## White tea versus black tea made from the same Camellia sinensis leaves: metabolite differences

Two teas were made from one harvest of the Fuding Dabaicha cultivar. White tea was withered for 36 hours and dried without rolling. Black tea was withered for 12 hours, rolled to break the cells and fermented for 4 hours, which lets polyphenol oxidase oxidize catechins into theaflavins and related pigments. Hot-water extracts were compared by untargeted LC-MS in positive ion mode.

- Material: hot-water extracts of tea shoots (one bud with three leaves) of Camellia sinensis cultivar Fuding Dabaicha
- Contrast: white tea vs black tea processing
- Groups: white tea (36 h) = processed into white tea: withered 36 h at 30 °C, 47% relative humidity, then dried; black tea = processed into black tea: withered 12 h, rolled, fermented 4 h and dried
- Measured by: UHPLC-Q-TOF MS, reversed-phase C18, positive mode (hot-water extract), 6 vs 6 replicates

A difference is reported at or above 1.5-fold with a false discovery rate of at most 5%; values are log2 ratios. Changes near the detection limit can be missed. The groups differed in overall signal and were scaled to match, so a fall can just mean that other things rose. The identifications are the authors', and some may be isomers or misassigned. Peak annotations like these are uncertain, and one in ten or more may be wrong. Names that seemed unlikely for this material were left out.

Of 76 compounds tested, 21 were higher and 5 lower in “white tea (36 h)” than in “black tea”.

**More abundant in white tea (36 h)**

| name | log2 ratio |
| --- | --- |
| Gallocatechin gallate (tentative) | +5.6 |
| Epigallocatechin (tentative) | +4.5 |
| Gallocatechin (tentative) | +4.1 |
| Theasinensin F | +2.9 |
| Quercetin triglucoside | +2.7 |
| Myricetin 3-galactoside (tentative) | +2.4 |
| Procyanidin B3 | +2.3 |
| Epigallocatechin gallate (tentative) | +2.2 |
| Myricetin 3-glucoside | +2.2 |
| Epicatechin 3-O-(3-O-methylgallate) | +2.0 |
| Benzyl beta-primeveroside | +1.9 |
| Epicatechin 3-glucoside | +1.7 |
| Procyanidin B2 (tentative) | +1.6 |
| Procyanidin B5 | +1.6 |
| Glycerophosphocholine | +1.5 |
| Procyanidin B1 (tentative) | +1.4 |
| Epicatechin (tentative) | +1.3 |
| Catechin (tentative) | +1.0 |
| Cryptochlorogenic acid | +0.9 |
| Histidine (tentative) | +0.7 |
| AMP | +0.6 |

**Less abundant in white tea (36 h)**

| name | log2 ratio |
| --- | --- |
| Theaflavin 3,3'-digallate (tentative) | -5.0 |
| Theaflavin (tentative) | -1.9 |
| Guanosine (tentative) | -1.8 |
| Theasinensin A | -1.5 |
| N-(1-Deoxy-1-fructosyl)leucine | -0.9 |

Gallocatechin gallate, epigallocatechin and gallocatechin are many times higher in white tea. So are procyanidins, myricetin glycosides and quercetin triglucoside. Theaflavin 3,3'-digallate and theaflavin are instead much higher in black tea, as expected from enzymatic oxidation during rolling and fermentation.